== p-Coumaric acid 4-O-glucoside ==

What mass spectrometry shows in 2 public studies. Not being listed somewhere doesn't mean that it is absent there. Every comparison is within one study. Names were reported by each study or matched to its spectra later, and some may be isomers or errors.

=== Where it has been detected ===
• leaf (Populus deltoides) [1 study]
• phloem (Populus deltoides) [1 study]
• fruit (Solanum lycopersicum) [1 study]

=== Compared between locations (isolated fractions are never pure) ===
• Populus deltoides; phloem vs leaf, untreated trees: 3.3× lower (n=3)